Metabolites in the hindgut of Yellow River carp on a control diet, negative-ion HILIC

Hindgut tissue was taken from Yellow River carp (Cyprinus carpio haematopterus) that were fed a basal control diet and not exposed to bacteria. These fish are the reference group in a study of whether dietary emodin protects carp against the pathogen Aeromonas hydrophila. Emodin is an anthraquinone from plants such as rhubarb and is used as a feed immunostimulant. Polar extracts were profiled by untargeted HILIC LC-MS/MS in negative-ion mode.

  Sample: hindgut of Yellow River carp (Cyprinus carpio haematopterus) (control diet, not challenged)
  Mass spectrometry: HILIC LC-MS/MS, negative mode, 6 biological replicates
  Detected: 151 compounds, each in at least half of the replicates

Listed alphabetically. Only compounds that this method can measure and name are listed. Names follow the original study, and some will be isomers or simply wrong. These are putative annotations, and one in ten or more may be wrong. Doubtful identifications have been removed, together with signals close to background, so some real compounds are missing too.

  12,13-DiHOME
  13-HODE
  2-Methylbutyrylglycine
  2-Oxobutanoic acid
  3-Hydroxybutyric acid
  3-Hydroxyisovaleric acid
  3-Methyl-2-oxovaleric acid
  4-Hydroxybenzoic acid
  5-Hydroxyindoleacetic acid
  Adenine
  Adenosine
  Ala-Ala
  Ala-Asp
  Ala-Gly
  Ala-Ile
  Ala-Leu
  Ala-Phe
  Allantoin
  Arachidonic acid
  Arg-Tyr
  Argininosuccinic acid
  Asn-Asp
  Asn-Phe
  Asn-Val
  Asp-Asp
  Asp-Phe
  Asp-Tyr
  Asp-Val
  Biliverdin
  Caproic acid
  Carnosine
  Chenodeoxycholic acid
  Cholic acid
  cis-Aconitic acid
  Creatinine
  Deoxycholic acid
  Deoxycytidine
  Deoxyinosine
  Deoxyuridine
  EPA
  FA 16:1
  FA 20:1
  FA 20:2
  FA 22:4
  FA 22:6
  FA 24:1
  Fructose
  Fumaric acid
  gamma-Glu-Glu
  Gln-Asp
  Gln-Ile
  Glu-Arg
  Glu-Leu
  Glu-Met
  Glucose
  Glucose 1-phosphate
  Glutamic acid
  Glutamine
  Glutaric acid
  Gly-Arg
  Gly-His
  Gly-Hyp
  Gly-Leu
  Gly-Phe
  Gly-Tyr
  Gly-Val
  Glyceric acid
  Glycerol 3-phosphate
  Glycerophosphoethanolamine
  GMP
  Guanosine
  His-Gln
  His-Leu
  His-Thr
  His-Val
  Histidine
  Hydroxyisocaproic acid
  Hypoxanthine
  Ile-Asp
  Ile-Lys
  Ile-Met
  Ile-Ser
  IMP
  Indolelactic acid
  Inosine
  Isovaleric acid
  Kynurenic acid
  Lactic acid
  Leu-Phe
  Leu-Trp
  Leu-Val
  Leucine
  LPA 16:0
  LPA 18:1
  LPE 18:1
  Lys-Gln
  Lys-Glu
  Malic acid
  Met-Asp
  Met-Gly
  Met-Ser
  Met-Thr
  Methionine
  myo-Inositol
  Myristic acid
  N-Acetylaspartic acid
  N-Acetylglucosamine
  N-Acetylhistidine
  N-Acetylleucine
  N-Acetylmethionine
  N-Acetylneuraminic acid
  N-Acetylphenylalanine
  N-Acetyltyrosine
  N-Acetylvaline
  N-Lactoyl-phenylalanine
  N2,N2-Dimethylguanosine
  Oleic acid
  Ophthalmic acid
  Palmitic acid
  Pantothenic acid
  PE 16:0_20:4
  Phe-Ala
  Phe-Gln
  Phe-Glu
  Phe-Phe
  Phenyllactic acid
  Phosphate
  PI 16:0_20:3
  PI 18:0_20:4
  PI 18:0_22:6
  Pro-Gly
  Pro-Ile
  Pro-Leu
  Pseudouridine
  Pyroglutamic acid
  Pyruvic acid
  Ribose
  Ser-Ala
  Taurine
  Taurochenodeoxycholic acid
  Taurocholic acid
  Thr-Leu
  Thymidine
  Tyr-Ala
  Tyr-Ile
  UDP-glucose
  UDP-N-acetylglucosamine
  Uric acid
  Val-Phe
  Val-Val
  Xanthine

The bile acids detected include taurine-conjugated forms (taurocholic and taurochenodeoxycholic acid) alongside free cholic, chenodeoxycholic and deoxycholic acid, consistent with intestinal tissue exposed to bile. A large number of dipeptides reflect protein digestion in the gut. Phenyllactic and indolelactic acids are aromatic amino acid products often made by gut bacteria, so some signals may come from luminal contents or microbiota rather than host cells.